== Dissolved metabolites in Sargasso Sea water after incubation with the migratory copepod Pleuromamma xiphias ==

The copepod Pleuromamma xiphias migrates daily between surface waters and the mesopelagic zone, and what it releases may feed deep-water bacteria. Copepods caught at night near Bermuda were rinsed and held in the dark for 12.5 to 16 hours at in situ temperature in 0.2 µm-filtered seawater from 200 m, with 42 to 58 animals per litre. The filtered water was then extracted on a solid-phase cartridge, and metabolites were quantified against authentic standards by targeted LC-MS/MS in positive ion mode, with corrections for extraction efficiency.

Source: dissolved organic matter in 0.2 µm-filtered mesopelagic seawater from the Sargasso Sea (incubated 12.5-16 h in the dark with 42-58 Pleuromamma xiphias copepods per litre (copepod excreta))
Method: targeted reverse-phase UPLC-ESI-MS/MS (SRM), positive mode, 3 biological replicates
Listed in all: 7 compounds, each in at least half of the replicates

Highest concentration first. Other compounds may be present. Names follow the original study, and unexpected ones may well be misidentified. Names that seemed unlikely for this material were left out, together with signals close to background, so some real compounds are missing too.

Leucine
Tyrosine
Phenylalanine
Adenosine
Guanosine
4-Aminobenzoic acid
Kynurenine

Free amino acids, led by leucine, tyrosine and phenylalanine, make up most of the quantified material, followed by the nucleosides adenosine and guanosine. These are labile compounds that heterotrophic bacteria take up readily.